== Metabolites in medium of glioblastoma stem-like cells co-cultured with fetal rat brain organoids (HILIC LC-MS, positive mode) ==

Patient-derived glioblastoma stem-like cell spheroids were co-cultured for 72 hours with brain organoids from fetal rat brains to mimic the brain environment. The shared medium was collected for untargeted metabolite profiling. Metabolites may come from the human tumour cells, the rat tissue or the medium.

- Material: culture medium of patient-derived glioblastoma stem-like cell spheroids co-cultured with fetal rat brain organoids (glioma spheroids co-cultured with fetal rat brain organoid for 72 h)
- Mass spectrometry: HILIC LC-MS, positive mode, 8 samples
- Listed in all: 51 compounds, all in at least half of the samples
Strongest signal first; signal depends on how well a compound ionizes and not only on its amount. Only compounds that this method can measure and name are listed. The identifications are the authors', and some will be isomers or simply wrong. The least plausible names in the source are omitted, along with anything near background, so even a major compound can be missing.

1. Nicotinamide
2. Phenylalanine
3. Pyroglutamic acid
4. Arginine
5. Isoleucine
6. Histidine
7. Thiamine
8. Glutamine
9. Tyrosine
10. CAR 5:0
11. Carnitine
12. Valine
13. PC 16:0_18:1
14. 5'-Methylthioadenosine
15. Hypoxanthine
16. LPC 16:0
17. 2-Aminoadipic acid
18. LPC 18:1
19. Betaine
20. CAR 3:0
21. Pyridoxamine
22. CAR 2:0
23. PC 16:0_18:2
24. PC 18:0_18:1
25. Serine
26. PC 18:1_18:1
27. PE 18:0_18:1
28. ADMA
29. MG 16:0
30. PC 14:0_16:0
31. N6-Acetyllysine
32. Riboflavin
33. SM 34:1;O2
34. Uracil
35. Methionine sulfoxide
36. MG 18:0
37. Glutamic acid
38. Cystine
39. Alanine
40. 1-Methyladenosine
41. PC O-16:0/18:1
42. LPC 18:2
43. LPC 14:0
44. SM 18:1;O2/24:1
45. SM 18:1;O2/18:1
46. Asparagine
47. CAR 8:0
48. CAR 10:0
49. Glutathione
50. SM 18:1;O2/22:0
51. Deoxycytidine

Nicotinamide leads by a wide margin, followed by phenylalanine, pyroglutamic acid and other amino acids. Because the medium is shared, individual metabolites cannot be assigned to one partner from this list alone.